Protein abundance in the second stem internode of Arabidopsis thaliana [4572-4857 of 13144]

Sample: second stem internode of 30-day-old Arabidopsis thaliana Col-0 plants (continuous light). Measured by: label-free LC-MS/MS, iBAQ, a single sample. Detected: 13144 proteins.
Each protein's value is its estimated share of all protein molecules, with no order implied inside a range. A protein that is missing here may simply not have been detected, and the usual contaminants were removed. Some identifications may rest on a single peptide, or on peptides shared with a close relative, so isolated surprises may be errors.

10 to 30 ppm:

| gene | protein |
| --- | --- |
| ABCC4 | ABC transporter C family member 4 |
| ABCF5 | ABC transporter F family member 5 |
| ACA7 | Putative calcium-transporting ATPase 7, plasma membrane-type |
| AFPH2 | AFP homolog 2 |
| AHL10 | AT-hook motif nuclear-localized protein 10 |
| AHL14 | AT-hook motif nuclear-localized protein 14 |
| AL1 | PHD finger protein ALFIN-LIKE 1 |
| ALB4 | ALBINO3-like protein 1, chloroplastic |
| AN | C-terminal binding protein AN |
| AP3BA | AP3-complex subunit beta-A |
| APF1 | Aspartyl protease family protein 1 |
| APK2 | Adenylyl-sulfate kinase 2, chloroplastic |
| ARAC3 | Rac-like GTP-binding protein ARAC3 |
| ARAC4 | Rac-like GTP-binding protein ARAC4 |
| ASE1 | Amidophosphoribosyltransferase 1, chloroplastic |
| ASK10 | Shaggy-related protein kinase kappa |
| At1g05720 | Selenoprotein F |
| At1g06640 | 1-aminocyclopropane-1-carboxylate oxidase homolog 2 |
| At1g06840 | Probable LRR receptor-like serine/threonine-protein kinase At1g06840 |
| At1g08170 | Histone H2B.2 |
| At1g09920 | TRAF-type domain-containing protein |
| At1g10580 | Pre-mRNA-processing factor 17 |
| At1g11820 | Glucan endo-1,3-beta-glucosidase 1 |
| At1g12200 | Flavin-containing monooxygenase FMO GS-OX-like 2 |
| At1g12800 | Uncharacterized protein At1g12800 |
| At1g14910 | Putative clathrin assembly protein At1g14910 |
| At1g15540 | 2-oxoglutarate-dependent dioxygenase-like protein |
| At1g15730 | At1g15730/F7H2_7 |
| At1g16560 | Post-GPI attachment to proteins factor 3 |
| At1g19430 | Probable methyltransferase PMT28 |
| At1g20970 | Calponin-like domain protein |
| At1g22060 | Sporulation-specific protein |
| At1g23100 | Protein groES |
| AT1G27540 |  |
| At1g28140 | F3H9.20 protein |
| At1g29530 | At1g29530 |
| AT1G34350 |  |
| At1g47840 | Hexokinase-like 1 protein |
| At1g50575 | (thale cress) hypothetical protein |
| At1g55450 | S-adenosyl-L-methionine-dependent methyltransferases superfamily protein |
| At1g55890 | Small ribosomal subunit protein mS78 (rPPR3a) |
| At1g56720 | non-specific serine/threonine protein kinase |
| At1g60080 | Ribosomal RNA-processing protein 43 |
| At1g66520 | Methionyl-tRNA formyltransferase, mitochondrial |
| At1g68680 | At1g68680 |
| At1g72500 | Inter alpha-trypsin inhibitor, heavy chain-like protein |
| At1g75560 | CCHC-type domain-containing protein |
| At1g77550 | At1g77550 |
| At1g80890 | (thale cress) hypothetical protein |
| At2g01220 | Uncharacterized protein At2g01220 |
| At2g02570 | Nucleic acid binding/RNA binding protein |
| At2g04650 | Uncharacterized protein |
| At2g17972 | Expressed protein |
| At2g18330 | AAA-type ATPase family protein |
| At2g19790 | AP-4 complex subunit sigma |
| At2g20050/At2g20040 | Protein phosphatase 2C and cyclic nucleotide-binding/kinase domain-containing protein |
| At2g20390 | Cytochrome oxidase complex assembly protein |
| At2g22400 | Uncharacterized protein At2g22400 |
| At2g23390 | Uncharacterized protein |
| At2g30720 | Uncharacterized protein At2g30720 |
| At2g31350 | Hydroxyacylglutathione hydrolase 2, mitochondrial |
| At2g33630 | 3-beta hydroxysteroid dehydrogenase/isomerase domain-containing protein |
| At2g37470 | Histone H2B.4 |
| At2g42770 | Expressed protein |
| At2g43580 | Endochitinase At2g43580 |
| At2g44760 | Dihydroorotate dehydrogenase (DUF3598) |
| At2g45330 | 2'-phosphotransferase |
| At3g02510 | Regulator of chromosome condensation (RCC1) family protein |
| At3g03570 | (thale cress) hypothetical protein |
| At3g07810 | Putative RNA-binding protein |
| At3g10130 | Heme-binding-like protein At3g10130, chloroplastic |
| At3g10250 | Histidine-tRNA ligase |
| At3g13160 | Small ribosomal subunit protein mS79 (rPPR3b) |
| AT3G15480 |  |
| At3g18230 | Uncharacterized protein At3g18230 |
| At3g18270 | Dipeptide epimerase |
| At3g22220 | HAT transposon superfamily |
| At3g22520 | DUF7081 domain-containing protein |
| At3g42630 | Pentatricopeptide repeat-containing protein At3g42630 |
| At3g45050 | At3g45050 |
| At3g48380 | Probable Ufm1-specific protease |
| AT3G49800 |  |
| At3g50790 | Putative LEA protein |
| At3g52760 | Protein YIP |
| At3g53950 | Aldehyde oxidase GLOX |
| At3g55430 | glucan endo-1,3-beta-D-glucosidase |
| At3g57790 | Pectin lyase-like superfamily protein |
| At4g00560 | NAD(P)-binding Rossmann-fold superfamily protein |
| At4g00780 | MATH domain-containing protein |
| At4g02480 | Uncharacterized protein At4g02480 |
| At4g04320 | Malonyl-CoA decarboxylase family protein |
| At4g08350 | Putative transcription elongation factor SPT5 homolog 1 |
| At4g11860 | Uncharacterized protein AT4g11860 |
| At4g12980 | Cytochrome b561 and DOMON domain-containing protein At4g12980 |
| At4g13180 | Uncharacterized protein |
| At4g13615 | At4g13612 |
| At4g22285 | Ubiquitin C-terminal hydrolases superfamily protein |
| AT4G24370 |  |
| AT4G25150 |  |
| At4g25660 | At4g25660 |
| At4g26130 | AT4g26130/F20B18_240 |
| At4g27120 | DDRGK domain-containing protein 1 |
| At4g36210 | Transmembrane/coiled-coil protein (DUF726) |
| At4g37300 | (thale cress) hypothetical protein |
| At4g39840 | Cell wall integrity/stress response component-like protein |
| At5g03900 | Uncharacterized protein At5g03900, chloroplastic |
| AT5G08450 |  |
| At5g16120 | Serine aminopeptidase S33 domain-containing protein |
| At5g16810 | Protein kinase domain-containing protein |
| AT5G17440 |  |
| AT5G23200 |  |
| At5g24260 | At5g24260 |
| At5g38060 | Carboxypeptidase |
| At5g38360 | Uncharacterized protein At5g38360 |
| At5g41050 | (thale cress) hypothetical protein |
| At5g48380 | Probably inactive leucine-rich repeat receptor-like protein kinase At5g48380 |
| At5g50150 | AT5G50150 protein |
| AT5G50310 |  |
| At5g52410 | Oxidoreductase/transition metal ion-binding protein |
| At5g57000 | Uncharacterized protein At5g57000 |
| At5g58190 | YTH domain-containing family protein |
| At5g61750 | Germin-like protein subfamily 3 member 4 |
| At5g61910 | DCD (Development and Cell Death) domain protein |
| At5g62760 | (thale cress) hypothetical protein |
| At5g65170 | VQ domain-containing protein |
| At5g65250 | Transmembrane protein |
| ATJ16 | Chaperone protein dnaJ 16 |
| B'GAMMA | Serine/threonine protein phosphatase 2A 59 kDa regulatory subunit B' gamma isoform |
| BBR | E3 ubiquitin ligase BIG BROTHER-related |
| BGLU46 | Beta-glucosidase 46 |
| BHLH128 | Transcription factor bHLH128 |
| BOLA1 | Protein BOLA1, chloroplastic |
| BSK3 | Serine/threonine-protein kinase BSK3 |
| C50 | Chaperone protein dnaJ 50 |
| CAN1 | Staphylococcal-like nuclease CAN1 |
| CAR8 | Protein C2-DOMAIN ABA-RELATED 8 |
| CB5LP | Cytochrome B5-like protein |
| CBSDUF6 | DUF21 domain-containing protein At4g33700 |
| CCB3 | Protein COFACTOR ASSEMBLY OF COMPLEX C SUBUNIT B CCB3, chloroplastic |
| CCR4-2 | Carbon catabolite repressor protein 4 homolog 2 |
| CDS5 | Phosphatidate cytidylyltransferase 5, chloroplastic |
| CESA1 | Cellulose synthase A catalytic subunit 1 [UDP-forming] |
| CHUP1 | Protein CHUP1, chloroplastic |
| CID11 | Polyadenylate-binding protein-interacting protein 11 |
| CKB1 | Casein kinase II subunit beta-1 |
| CLC-B | Chloride channel protein CLC-b |
| CLPS3 | Protein CLP1 homolog |
| COG0212 | 5-formyltetrahydrofolate cyclo-ligase-like protein COG0212 |
| CPK1 | Calcium-dependent protein kinase 1 |
| CPRD49 | GDSL esterase/lipase CPRD49 |
| CPSF160 | Cleavage and polyadenylation specificity factor subunit 1 |
| CRK9 | Putative cysteine-rich receptor-like protein kinase 9 |
| CRR41 | Protein CHLORORESPIRATORY REDUCTION 41, chloroplastic |
| CRR6 | Protein CHLORORESPIRATORY REDUCTION 6, chloroplastic |
| CSN7 | COP9 signalosome complex subunit 7 |
| CTN | Splicing factor Cactin |
| CUTA | Protein CutA, chloroplastic |
| CYP21-2 | Peptidyl-prolyl cis-trans isomerase CYP21-2 |
| CYP71B12 | Cytochrome P450 71B12 |
| CYP71B5 | Cytochrome P450 71B5 |
| CYP81D1 | Cytochrome P450 81D1 |
| CYSTM8 | Protein CYSTEINE-RICH TRANSMEMBRANE MODULE 8 |
| DPMS1 | Dolichol-phosphate mannosyltransferase subunit 1 |
| DSPTP1B | Dual specificity protein phosphatase 1B |
| DUT | Deoxyuridine 5'-triphosphate nucleotidohydrolase |
| ECI3 | Enoyl-CoA delta isomerase 3 |
| EIF4B1 | Eukaryotic translation initiation factor 4B1 |
| EIF4G | Eukaryotic translation initiation factor 4G |
| ELD1 | Glycosyltransferase-like KOBITO 1 |
| ELI5 | Phenylacetaldehyde synthase |
| FACE1 | CAAX prenyl protease 1 homolog |
| FAD2 | Delta(12)-fatty-acid desaturase |
| FIP37 | FKBP12-interacting protein of 37 kDa |
| FLN1 | Fructokinase-like 1, chloroplastic |
| FPGS2 | Folylpolyglutamate synthase |
| FTSH12 | ATP-dependent zinc metalloprotease FTSH 12, chloroplastic |
| FZL | Probable transmembrane GTPase FZO-like, chloroplastic |
| GAUT10 | Probable galacturonosyltransferase 10 |
| GGH3 | Probable gamma-glutamyl hydrolase 3 |
| GIP1 | GBF-interacting protein 1 |
| GRXC3 | Glutaredoxin-C3 |
| GSTU16 | Glutathione S-transferase U16 |
| GUX2 | UDP-glucuronate:xylan alpha-glucuronosyltransferase 2 |
| HDT1 | Histone deacetylase HDT1 |
| HNL | Alpha-hydroxynitrile lyase |
| HSP90-4 | Heat shock protein 90-4 |
| HTD1 | Protein HEAT STRESS TOLERANT DWD 1 |
| ILR1 | IAA-amino acid hydrolase ILR1 |
| IMK2 | Probably inactive leucine-rich repeat receptor-like protein kinase IMK2 |
| IRX7 | Probable glucuronoxylan glucuronosyltransferase IRX7 |
| IWS1 | Protein IWS1 homolog 1 |
| KEA3 | K(+) efflux antiporter 3, chloroplastic |
| KMS1 | Vacuole membrane protein KMS1 |
| LA1 | La protein 1 |
| LAC5 | Laccase-5 |
| LARP6A | La-related protein 6A |
| LIS | U4/U6 small nuclear ribonucleoprotein PRP4-like protein |
| LOG2 | Probable E3 ubiquitin-protein ligase LOG2 |
| LPEAT2 | Lysophospholipid acyltransferase LPEAT2 |
| MAA3 | Probable helicase MAGATAMA 3 |
| MEFG2 | Elongation factor G-2, mitochondrial |
| MEMB11 | Membrin-11 |
| MOS11 | Protein MODIFIER OF SNC1 11 |
| MOS14 | Transportin MOS14 |
| MT3 | Metallothionein-like protein 3 |
| NAGLU | Alpha-N-acetylglucosaminidase |
| NHX6 | Sodium/hydrogen exchanger 6 |
| NIFU5 | NifU-like protein 5, mitochondrial |
| NOL | Chlorophyll(ide) b reductase NOL, chloroplastic |
| NPF1.1 | Protein NRT1/ PTR FAMILY 1.1 |
| NSH3 | Nucleoside hydrolase 3 |
| NTL9 | Protein NTM1-like 9 |
| NUDT2 | Nudix hydrolase 2 |
| OEP24A | Outer envelope pore protein 24A, chloroplastic |
| OR | Protein ORANGE, chloroplastic |
| P85 | Senescence/dehydration-associated protein At4g35985, chloroplastic |
| PATL5 | Patellin-5 |
| PBL11 | Probable serine/threonine-protein kinase PBL11 |
| PCMP-H17 | Pentatricopeptide repeat-containing protein At5g44230 |
| PCR10 | Protein PLANT CADMIUM RESISTANCE 10 |
| PHB4 | Prohibitin-4, mitochondrial |
| PLR1 | Pyridoxal reductase, chloroplastic |
| PMD1 | Peroxisomal and mitochondrial division factor 1 |
| PNM1 | Small ribosomal subunit protein mL104 (rPPR9) |
| PNSB4 | Photosynthetic NDH subunit of subcomplex B 4, chloroplastic |
| PP7 | Serine/threonine-protein phosphatase 7 |
| PPRD2 | Polyprenal reductase 2 |
| PRA1F3 | PRA1 family protein F3 |
| PSB27-2 | Photosystem II D1 precursor processing protein PSB27-H2, chloroplastic |
| PTAC10 | Protein PLASTID TRANSCRIPTIONALLY ACTIVE 10 |
| PUB13 | U-box domain-containing protein 13 |
| PURU1 | Formyltetrahydrofolate deformylase 1, mitochondrial |
| PUX11 | Plant UBX domain-containing protein 11 |
| QSOX2 | Sulfhydryl oxidase 2 |
| QUA2 | Probable pectin methyltransferase QUA2 |
| RAF1.2 | Rubisco accumulation factor 1.2, chloroplastic |
| RAP | RAP domain-containing protein, chloroplastic |
| RBP47B | Polyadenylate-binding protein RBP47B |
| RECA | DNA repair protein recA homolog 1, chloroplastic |
| RH35 | DEAD-box ATP-dependent RNA helicase 35 |
| RIBA3 | Monofunctional riboflavin biosynthesis protein RIBA 3, chloroplastic |
| RICE2 | Protein RISC-INTERACTING CLEARING 3'-5' EXORIBONUCLEASE 2 |
| RPL13AD | Large ribosomal subunit protein uL13w |
| RPL21M | Large ribosomal subunit protein bL21m |
| rpl33 | Large ribosomal subunit protein bL33c |
| rpoC1 | DNA-directed RNA polymerase subunit beta' |
| RPS17C | Small ribosomal subunit protein eS17x |
| S40-1 | Protein S40-1 |
| SDR3a | Short-chain dehydrogenase reductase 3a |
| SMU1 | Suppressor of mec-8 and unc-52 protein homolog 1 |
| SPHK1 | Sphingosine kinase 1 |
| SPT16 | FACT complex subunit SPT16 |
| SPT6 | Transcription elongation factor SPT6 homolog |
| SR | Serine racemase |
| SRK2D | Serine/threonine-protein kinase SRK2D |
| SS2 | Starch synthase 2, chloroplastic/amyloplastic |
| STL1 | Probable glycosyltransferase STELLO1 |
| SUB1 |  |
| SYP52 | Syntaxin-52 |
| SYTF |  |
| TAR4 | Tryptophan aminotransferase-related protein 4 |
| TBL33 | Protein trichome birefringence-like 33 |
| TCP8 | Transcription factor TCP8 |
| TGD1 | Protein TRIGALACTOSYLDIACYLGLYCEROL 1, chloroplastic |
| TGD3 | Protein TRIGALACTOSYLDIACYLGLYCEROL 3, chloroplastic |
| TIF4A-3 | Eukaryotic initiation factor 4A-3 |
| TMN10 | Transmembrane 9 superfamily member 10 |
| TOC132 | Translocase of chloroplast 132, chloroplastic |
| TOM2AH1 | Tetraspanin-20 |
| TON1B | Protein TONNEAU 1b |
| TPR4 | Topless-related protein 4 |
| TPS1 | Alpha,alpha-trehalose-phosphate synthase [UDP-forming] 1 |
| TTM1 | Inorganic pyrophosphatase TTM1 |
| UBC35 | Ubiquitin-conjugating enzyme E2 35 |
| UCH2 | Ubiquitin carboxyl-terminal hydrolase 2 |
| UEV1A | Ubiquitin-conjugating enzyme E2 variant 1A |
| UXS4 | UDP-glucuronic acid decarboxylase 4 |
| VCC | Protein VASCULATURE COMPLEXITY AND CONNECTIVITY |
| VRN1 | B3 domain-containing transcription factor VRN1 |
| WDR55 | WD repeat-containing protein 55 |
| WHY2 | Single-stranded DNA-binding protein WHY2, mitochondrial |
| XCT | Protein XAP5 CIRCADIAN TIMEKEEPER |
| XTH31 | Xyloglucan endotransglucosylase/hydrolase protein 31 |
| XXT2 | Xyloglucan 6-xylosyltransferase 2 |
| XXT5 | Probable xyloglucan 6-xylosyltransferase 5 |
| XYLT | Beta-1,2-xylosyltransferase |